ASG 29:1;O;Hex;FA 18:3

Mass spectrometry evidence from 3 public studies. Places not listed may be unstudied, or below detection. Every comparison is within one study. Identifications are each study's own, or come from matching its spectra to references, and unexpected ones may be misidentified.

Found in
* root (Arabidopsis thaliana) — 2 studies
* shoot (Arabidopsis thaliana) — 1 study
* seed (Arabidopsis thaliana) — 1 study